Pyridoxamine

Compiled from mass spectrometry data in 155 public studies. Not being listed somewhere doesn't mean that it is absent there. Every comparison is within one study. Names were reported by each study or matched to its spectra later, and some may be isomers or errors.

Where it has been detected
  feces (Homo sapiens): 21 studies
  feces (Mus musculus): 18 studies
  cecal contents (Mus musculus): 4 studies
  liver (Mus musculus): 4 studies
  cecal contents (Gallus gallus): 3 studies
  blood serum (Mus musculus): 3 studies
  blood plasma (Mus musculus): 3 studies
  blood serum (Rattus norvegicus): 3 studies
  rumen fluid (Bos taurus): 2 studies
  cultured cells (Escherichia coli): 2 studies
  urine (Homo sapiens): 2 studies
  blood serum (Homo sapiens): 2 studies
  breast milk (Homo sapiens): 2 studies
  heart (Mus musculus): 2 studies
  intestinal contents (Mus musculus): 2 studies
  gastrocnemius muscle (Mus musculus): 2 studies
  quadriceps muscle (Mus musculus): 2 studies
  brain (Mus musculus): 2 studies
  grain (Oryza sativa): 2 studies
  cecal content (Rattus norvegicus): 2 studies
  feces (Rattus norvegicus): 2 studies
  cultured cells (Saccharomyces cerevisiae): 2 studies
  feces (Sus scrofa): 2 studies
  leaf (Amaranthus caudatus): 1 study
  seed (Amaranthus caudatus): 1 study
  leaf (Amaranthus cruentus): 1 study
  seed (Amaranthus cruentus): 1 study
  leaf (Amaranthus hypochondriacus): 1 study
  seed (Amaranthus hypochondriacus): 1 study
  coelomic fluid (Azumapecten farreri): 1 study
  cultured cells (Bacteria): 1 study
  taproot (Beta vulgaris): 1 study
  midgut (Bombyx mori): 1 study
  lung (Bos grunniens): 1 study
  jejunum (Bos grunniens): 1 study
  jejunum (Bos grunniens with Escherichia coli): 1 study
  jejunum (Bos grunniens with Escherichia coli with Pediococcus pentosaceus): 1 study
  liver (Bos taurus): 1 study
  feces (Bos taurus): 1 study
  blood serum (Bos taurus): 1 study
  rectal contents (Bos taurus): 1 study
  milk (Bos taurus): 1 study
  rectal contents (Capra hircus): 1 study
  feces (Capra hircus): 1 study
  root (Cucurbita pepo): 1 study
  head (Drosophila melanogaster): 1 study
  whole body (Drosophila melanogaster): 1 study
  liver (Eleutheronema tetradactylum): 1 study
  biofilm (Enterococcus faecalis): 1 study
  bract (Ephedra monosperma): 1 study
  stem (Ephedra monosperma): 1 study
  feces (Felis catus): 1 study
  HEK293 cells (Homo sapiens): 1 study
  liver (Homo sapiens): 1 study
  blood plasma (Homo sapiens): 1 study
  colostrum (Homo sapiens): 1 study
  HepG2 cells (Homo sapiens): 1 study
  A2780/DDP cells (Homo sapiens): 1 study
  Ramos cells (Homo sapiens): 1 study
  B cells (Homo sapiens with Human gammaherpesvirus 4): 1 study
  PC-3M cells (Homo sapiens): 1 study
  patient-derived xenograft tumor (Homo sapiens with Mus musculus): 1 study
  breast tumor (Homo sapiens): 1 study
  HepaRG cells (Homo sapiens): 1 study
  oropharynx (Homo sapiens): 1 study
  MCF-7 cells (Homo sapiens): 1 study
  MDA-MB-231 cells (Homo sapiens): 1 study
  glioblastoma xenograft (Homo sapiens with Mus musculus): 1 study
  ascending aorta (Homo sapiens): 1 study
  pancreas (Homo sapiens): 1 study
  Panc 10.05 cells (Homo sapiens): 1 study
  ISE6 cells (Ixodes scapularis): 1 study
  ISE6 cells (Ixodes scapularis with Anaplasma phagocytophilum): 1 study
  ISE6 cells (Ixodes scapularis with Borrelia burgdorferi): 1 study
  ISE6 cells (Ixodes scapularis with Rickettsia buchneri): 1 study
  cultured cells (Klebsiella pneumoniae): 1 study
  seed (Medicago truncatula): 1 study
  feces (Mus musculus with Limosilactobacillus fermentum): 1 study
  MSIE cells (Mus musculus): 1 study
  feces (Mus musculus with Saccharomyces boulardii): 1 study
  lung (Mus musculus): 1 study
  epididymal white adipose tissue (Mus musculus): 1 study
  skeletal muscle (Mus musculus): 1 study
  visceral white adipose tissue (Mus musculus): 1 study
  embryonic stem cells (Mus musculus): 1 study
  prostate (Mus musculus): 1 study
  placenta (Mus musculus): 1 study
  fetal serum (Mus musculus): 1 study
  cerebral cortex (Mus musculus): 1 study
  embryonic fibroblasts (Mus musculus): 1 study
  striatum (Mus musculus): 1 study
  liver (Oncorhynchus mykiss): 1 study
  colonic contents (Ovis aries): 1 study
  feces (Ovis aries): 1 study
  longissimus dorsi muscle (Ovis aries): 1 study
  colon contents (Rattus norvegicus): 1 study
  brain (Rattus norvegicus): 1 study
  urine (Rattus norvegicus): 1 study
  root (Sorghum bicolor): 1 study
  cultured cells (Staphylococcus aureus): 1 study
  cultured cells (Streptococcus pneumoniae): 1 study
  cecal content (Sus scrofa): 1 study
  heart (Sus scrofa): 1 study
  blood serum (Sus scrofa): 1 study
  anther (Triticum aestivum with Fusarium graminearum): 1 study
  leaf (Triticum aestivum): 1 study
  bloodstream form (Trypanosoma brucei): 1 study
  leaf (Vitis vinifera): 1 study
  enrichment culture (microbial community): 1 study
  supragingival dental plaque (microbial community with Homo sapiens): 1 study

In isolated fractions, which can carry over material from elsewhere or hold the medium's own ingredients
  Ect1/E6E7 cells, culture medium (Homo sapiens): 2 studies
  cultured cells, culture medium (Acinetobacter lwoffii): 1 study
  cultured cells, extracellular vesicles (Alicyclobacillus acidoterrestris): 1 study
  cultured cells, culture medium (Gardnerella vaginalis): 1 study
  Ect1/E6E7 cells, culture medium (Homo sapiens with Acinetobacter lwoffii): 1 study
  Ect1/E6E7 cells, culture medium (Homo sapiens with Lactobacillus crispatus): 1 study
  End1/E6E7 cells, culture medium (Homo sapiens): 1 study
  End1/E6E7 cells, culture medium (Homo sapiens with Gardnerella vaginalis): 1 study
  End1/E6E7 cells, culture medium (Homo sapiens with Lactobacillus crispatus): 1 study
  VK2/E6E7 cells, culture medium (Homo sapiens): 1 study
  VK2/E6E7 cells, culture medium (Homo sapiens with Gardnerella vaginalis): 1 study
  VK2/E6E7 cells, culture medium (Homo sapiens with Lactobacillus crispatus): 1 study
  glioblastoma stem cells, culture medium (Homo sapiens): 1 study
  glioblastoma stem cells, culture medium (Homo sapiens with Rattus norvegicus): 1 study
  cultured cells, culture medium (Lactobacillus crispatus): 1 study
  cultured cells, culture medium (Limosilactobacillus fermentum): 1 study
  cultured cells, culture medium (Morganella morganii): 1 study
  cultured cells, culture medium (Providencia stuartii): 1 study
  brain organoids, culture medium (Rattus norvegicus): 1 study
  cultured cells, culture medium (Streptomyces sp. HU2014): 1 study
  gut microbiome culture, culture medium (microbial community): 1 study

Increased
  Fusarium graminearum co-culture 24 h vs 0 h [anthers of Triticum aestivum plants at flowering]: 5.7-fold (n=3)
  fourth vs first developmental stage, bracts [bracts of field-grown Ephedra monosperma plants]: 1.7-fold (n=3)
  acetate vs glucose as carbon source [Escherichia coli K-12 cells grown in shake flasks]: 3.4-fold (n=3)
  galactose vs glucose as carbon source [Escherichia coli K-12 cells grown in shake flasks]: 1.7-fold (n=3)
  glucosamine vs glucose as carbon source [Escherichia coli K-12 cells grown in shake flasks]: 1.6-fold (n=3)
  glycerol vs glucose as carbon source [Escherichia coli K-12 cells grown in shake flasks]: 1.7-fold (n=3); this study has 4 more such comparisons
  Pkm2 knockout (4-hydroxytamoxifen-induced Cre-ER) vs wild type [immortalized mouse embryonic fibroblasts (Pkm2 floxed, Cre-ER)]: 1.9-fold (n=4)
  multiplex Hd2/Hd4/Hd5/GS3/GN1a/Sd1 mutant vs wild type [dehusked grain of Hassawi red rice (Oryza sativa)]: 1.6-fold (n=3)
  2 mM butyrate (2 days) vs untreated [immortalized mouse small intestinal epithelial (MSIE) cells]: 1.6-fold (n=4)
  browning-resistant Yanshanzaofeng vs browning-susceptible Yanlong, at harvest [kernels of Chinese chestnut (Castanea mollissima) nuts stored at 2 °C]: 2.6-fold (n=3)
  cigarette smoke exposure vs none, 2 weeks [urine of Sprague-Dawley rats]: 2.6-fold (n=10)

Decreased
  S-MGB-234 (0.8 µM, 8 h) vs DMSO vehicle [cultured bloodstream-form Trypanosoma brucei brucei Lister 427]: 2.3-fold (n=4)
  doxorubicin (5 mg/kg weekly, 5 weeks) vs saline [feces of male C57BL/6 mice]: 1.8-fold (n=8)
  podophyllotoxin vs control [colonic feces of Sprague-Dawley rats]: 5.2-fold (n=7)
  antibiotic treatment vs untreated [feces of female C57BL/6J mice]: 6.5-fold (n=8)
  high sugar diet (7 days) vs control diet, both refed with glucose [heads of adult male Drosophila melanogaster (w1118CS)]: 2.3-fold (n=5)
  esca scorched leaves vs healthy vines [leaves of field-grown Vitis vinifera 'Malvasia Fina' vines]: 1.7-fold (n=6)
  esca scorched vs chlorotic leaves [leaves of field-grown Vitis vinifera 'Malvasia Fina' vines]: 2-fold (n=6)
  6 months vs 0 months of storage at 2 °C, cultivar Yanshanzaofeng [kernels of Chinese chestnut (Castanea mollissima) nuts stored at 2 °C]: 2.9-fold (n=3)
  PDAC tumor vs non-tumor pancreatic tissue [pancreatic tissue from patients with pancreatic ductal adenocarcinoma]: 2.1-fold (n=33)
  fourth vs first developmental stage, stems [stems of field-grown Ephedra monosperma plants]: 1.6-fold (n=3)
  high sugar diet (7 days) vs control diet, both refed with glucose [bodies (thorax and abdomen) of adult male Drosophila melanogaster (w1118CS)]: 1.8-fold (n=5)

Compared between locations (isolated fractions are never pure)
  stem vs bract, first developmental stage [Ephedra monosperma]: 3.4-fold higher (n=3)
  stem vs bract, second developmental stage [Ephedra monosperma]: 3.4-fold higher (n=3)
  stem vs bract, third developmental stage [Ephedra monosperma]: 3.3-fold higher (n=3)